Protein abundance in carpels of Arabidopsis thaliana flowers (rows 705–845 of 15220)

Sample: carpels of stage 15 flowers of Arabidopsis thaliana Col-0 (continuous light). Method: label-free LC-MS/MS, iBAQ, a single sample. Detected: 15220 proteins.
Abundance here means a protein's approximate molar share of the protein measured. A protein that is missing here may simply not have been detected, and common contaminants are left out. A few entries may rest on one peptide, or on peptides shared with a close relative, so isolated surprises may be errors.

gene	protein_id	description	abundance (%)
RABE1C	P28186	Ras-related protein RABE1c	0.029
RPL7AA	P49692	Large ribosomal subunit protein eL8z	0.029
At2g21870	Q9SJ12	Probable ATP synthase 24 kDa subunit, mitochondrial	0.029
TOC75-3	Q9STE8	Protein TOC75-3, chloroplastic	0.029
At2g34040	AT2G34040	Apoptosis inhibitory protein 5 (API5)	0.029
COX5B-1	Q9LW15	Cytochrome c oxidase subunit 5b-1, mitochondrial	0.029
At4g30220	Q9SUM2	Probable small nuclear ribonucleoprotein F	0.029
PRP19B	O22785	Pre-mRNA-processing factor 19 homolog 2	0.029
ALAAT1	F4I7I0	Alanine aminotransferase 1, mitochondrial	0.029
PAA2	O81147	Proteasome subunit alpha type-6-B	0.029
EIF4A3	Q94A52	Eukaryotic initiation factor 4A-III homolog	0.029
ACLA-1	Q9SGY2	ATP-citrate synthase alpha chain protein 1	0.029
ADF2	Q39251	Actin-depolymerizing factor 2	0.029
GLO1	Q9LRR9	Glycolate oxidase 1	0.029
RSZ21	O81127	Serine/arginine-rich splicing factor RSZ21	0.029
At5g13980	Q8LPJ3	Probable alpha-mannosidase At5g13980	0.029
At1g08110	Q8H0V3	Lactoylglutathione lyase	0.029
NDPK3	O49203	Nucleoside diphosphate kinase III, chloroplastic/mitochondrial	0.029
IPS1	P42801	Inositol-3-phosphate synthase isozyme 1	0.028
At5g59870	Q9FJE8	Probable histone H2A.7	0.028
THI2.1	Q42596	Thionin-2.1	0.028
CYP19-4	Q8LDP4	Peptidyl-prolyl cis-trans isomerase CYP19-4	0.028
CHLI2	Q5XF33	Magnesium-chelatase subunit ChlI-2, chloroplastic	0.028
rps14	P56804	Small ribosomal subunit protein uS14c	0.028
RABH1B	O80501	Ras-related protein RABH1b	0.028
RBP45A	Q9FPJ8	Polyadenylate-binding protein RBP45A	0.028
PGIP2	Q9M5J8	Polygalacturonase inhibitor 2	0.028
At1g14940	AT1G14940	Bet v I/Major latex protein domain-containing protein	0.028
LKHA4	Q9FY49	Leucine aminopeptidase	0.028
PSAH1	Q9SUI7	Photosystem I reaction center subunit VI-1, chloroplastic	0.028
MSI1	O22467	Histone-binding protein MSI1	0.028
SMB	AT4G20440		0.028
ALDH7B4	Q9SYG7	Aldehyde dehydrogenase family 7 member B4	0.028
At1g63660	AT1G63660	GMP synthase [glutamine-hydrolyzing]	0.028
CAC3	Q9LD43	Acetyl-coenzyme A carboxylase carboxyl transferase subunit alpha, chloroplastic	0.028
PAP26	Q949Y3	Bifunctional purple acid phosphatase 26	0.028
IBI1	Q9M084	Aspartate--tRNA ligase 2, cytoplasmic	0.028
At1g09620	F4I116	Leucine--tRNA ligase, cytoplasmic	0.028
PFP-ALPHA2	Q9C9K3	Pyrophosphate--fructose 6-phosphate 1-phosphotransferase subunit alpha 2	0.028
SDH6	Q941A6	Succinate dehydrogenase subunit 6, mitochondrial	0.028
ENODL19	Q9STZ8	Early nodulin-like protein 19	0.028
ASP3	P46644	Aspartate aminotransferase 3, chloroplastic	0.028
HXK1	Q42525	Hexokinase-1	0.027
ALDH10A8	Q9S795	Aminoaldehyde dehydrogenase ALDH10A8, chloroplastic	0.027
At1g60710	Q93ZN2	Probable aldo-keto reductase 4	0.027
DRP1A	P42697	Phragmoplastin DRP1A	0.027
PME3	O49006	Pectinesterase/pectinesterase inhibitor 3	0.027
FKBP15-2	Q38936	Peptidyl-prolyl cis-trans isomerase FKBP15-2	0.027
CXE18	Q9LT10	Probable carboxylesterase 18	0.027
At5g24165	AT5G24165	(thale cress) hypothetical protein	0.027
HOP2	Q5XEP2	Hsp70-Hsp90 organizing protein 2	0.027
RD19A	P43296	Cysteine protease RD19A	0.027
U2AF35A	Q9S709	Splicing factor U2af small subunit A	0.027
SBT3.14	Q9SVT4	Subtilisin-like protease SBT3.14	0.027
AT5G62350	AT5G62350		0.027
At1g62020	Q94A40	Coatomer subunit alpha-1	0.027
At1g29880	O23627	Glycine--tRNA ligase, mitochondrial 1	0.027
ARP4	Q84M92	Actin-related protein 4	0.027
CYP18-2	Q9SIH1	Peptidyl-prolyl cis-trans isomerase CYP18-2	0.027
PPI1	O23144	Proton pump-interactor 1	0.027
HOP1	Q9LNB6	Hsp70-Hsp90 organizing protein 1	0.027
At2g03510	AT2G03510	Expressed protein	0.027
RPE	Q9SAU2	Ribulose-5-phosphate-3-epimerase, chloroplastic	0.027
At3g55410	AT3G55410	2-oxoglutarate dehydrogenase, E1 subunit-like protein	0.027
GAMMACA1	Q9FWR5	Gamma carbonic anhydrase 1, mitochondrial	0.027
At2g25970	AT2G25970	K Homology domain-containing protein	0.027
FQR1	Q9LSQ5	NAD(P)H dehydrogenase (quinone) FQR1	0.027
PGLP1A	AT5G36790		0.027
At2g20760	Q9SKU1	Clathrin light chain 1	0.027
PBE1	O23717	Proteasome subunit beta type-5-A	0.027
MAGO	O23676	Protein mago nashi homolog	0.027
ALY1	Q8L773	THO complex subunit 4A	0.027
RPL19A	Q9SRX2	Large ribosomal subunit protein eL19x	0.027
CHI3	Q8VZW3	Probable chalcone--flavanone isomerase 3	0.027
RAD23D	Q84L30	Ubiquitin receptor RAD23d	0.026
RPL12C	P36212	Large ribosomal subunit protein bL12cx	0.026
RPL5	O04603	Large ribosomal subunit protein uL5c	0.026
At1g52360	Q9C827	Coatomer subunit beta'-2	0.026
TSN2	Q9FLT0	Ribonuclease TUDOR 2	0.026
RPL36AA	O23290	Large ribosomal subunit protein eL42z/eL42y	0.026
ACO1	Q42560	Aconitate hydratase 1	0.026
AT2G30200	AT2G30200		0.026
ENODL13	Q8LC95	Early nodulin-like protein 13	0.026
RPT5B	O04019	26S proteasome regulatory subunit 6A homolog B	0.026
PAA1	O81146	Proteasome subunit alpha type-6-A	0.026
At4g21620	AT4G21620	(thale cress) hypothetical protein	0.026
At5g02560	Q9LZ46	Probable histone H2A.4	0.026
At5g55070	Q9FLQ4	Dihydrolipoyllysine-residue succinyltransferase component of 2-oxoglutarate dehydrogenase complex 1, mitochondrial	0.026
MP3	Q9SK39	Probable steroid-binding protein 3	0.026
ALS	P17597	Acetolactate synthase, chloroplastic	0.026
CGR2	Q9M2Y6	Probable pectin methylesterase CGR2	0.026
At1g48610	Q94AD1	Putative DNA-binding protein At1g48610	0.026
EIF6-2	Q9M060	Eukaryotic translation initiation factor 6-2	0.026
At3g15360	Q9SEU6	Thioredoxin M4, chloroplastic	0.026
EMB3003	Q9C8P0	Dihydrolipoyllysine-residue acetyltransferase component 5 of pyruvate dehydrogenase complex, chloroplastic	0.026
FTSH2	O80860	ATP-dependent zinc metalloprotease FTSH 2, chloroplastic	0.026
PGDH2	O04130	D-3-phosphoglycerate dehydrogenase 2, chloroplastic	0.026
IDH5	Q945K7	Isocitrate dehydrogenase [NAD] catalytic subunit 5, mitochondrial	0.026
At5g04885	AT5G04885	Uncharacterized protein At5g04885	0.026
PAB8	Q9FXA2	Polyadenylate-binding protein 8	0.026
LTA2	Q9SQI8	Dihydrolipoyllysine-residue acetyltransferase component 4 of pyruvate dehydrogenase complex, chloroplastic	0.026
BCCP1	Q42533	Biotin carboxyl carrier protein of acetyl-CoA carboxylase 1, chloroplastic	0.026
UBC2	P42745	Ubiquitin-conjugating enzyme E2 2	0.026
At1g33040	Q8LGC6	Nascent polypeptide-associated complex subunit alpha-like protein 5	0.026
AT3G61820	AT3G61820		0.026
RPL21	P51412	Large ribosomal subunit protein bL21c	0.026
AXS2	Q9SGE0	UDP-D-apiose/UDP-D-xylose synthase 2	0.025
RANGAP1	Q9LE82	RAN GTPase-activating protein 1	0.025
RPL31	Q9FWS4	Large ribosomal subunit protein bL31c	0.025
RSZ22	O81126	Serine/arginine-rich splicing factor RSZ22	0.025
CYTB5-B	O48845	Cytochrome b5 isoform B	0.025
PYRE-F	Q42586	Uridine 5'-monophosphate synthase	0.025
At3g13930	Q8RWN9	Dihydrolipoyllysine-residue acetyltransferase component 2 of pyruvate dehydrogenase complex, mitochondrial	0.025
At5g09550	Q9LXC0	Guanosine nucleotide diphosphate dissociation inhibitor At5g09550	0.025
ACA8	Q9LF79	Calcium-transporting ATPase 8, plasma membrane-type	0.025
TIC110	Q8LPR9	Protein TIC110, chloroplastic	0.025
MORF8	Q9LKA5	Multiple organellar RNA editing factor 8, chloroplastic/mitochondrial	0.025
At5g01750	Q9LZX1	Protein LURP-one-related 15	0.025
CER2	Q39048	Protein ECERIFERUM 2	0.025
IMPA1	Q96321	Importin subunit alpha-1	0.025
At2g21250	AT2G21250	NAD(P)-linked oxidoreductase superfamily protein	0.025
RD21B	Q9FMH8	Probable cysteine protease RD21B	0.025
At4g12870	AT4G12870	Gamma interferon responsive lysosomal thiol (GILT) reductase family protein	0.025
PPC2	Q5GM68	Phosphoenolpyruvate carboxylase 2	0.025
VTE3	Q9LY74	2-methyl-6-phytyl-1,4-hydroquinone methyltransferase, chloroplastic	0.025
ASP2	P46645	Aspartate aminotransferase, cytoplasmic isozyme 1	0.025
CP12-1	O22914	Calvin cycle protein CP12-1, chloroplastic	0.025
HDT1	Q9FVE6	Histone deacetylase HDT1	0.025
ASPG1	Q9LS40	Protein ASPARTIC PROTEASE IN GUARD CELL 1	0.025
HAT	Q9M2N5	Zinc finger BED domain-containing protein DAYSLEEPER	0.025
HON4	AT3G18035		0.025
At1g29470	Q6NPR7	Probable methyltransferase PMT24	0.025
At1g66850	AT1G66850	Bifunctional inhibitor/plant lipid transfer protein/seed storage helical domain-containing protein	0.025
ALDH2B4	Q9SU63	Aldehyde dehydrogenase family 2 member B4, mitochondrial	0.025
APXS	Q42592	L-ascorbate peroxidase S, chloroplastic/mitochondrial	0.025
UVR8	Q9FN03	Ultraviolet-B receptor UVR8	0.025
DSK2B	Q9SII8	Ubiquitin domain-containing protein DSK2b	0.025
CPX1	Q9LR75	Coproporphyrinogen-III oxidase 1, chloroplastic	0.025
RGP4	Q9LUE6	Probable UDP-arabinopyranose mutase 4	0.025
FRO1	Q9FJW4	NADH dehydrogenase [ubiquinone] iron-sulfur protein 4, mitochondrial	0.025
At5g36520	AT5G36520	ECA1 gametogenesis related family protein	0.025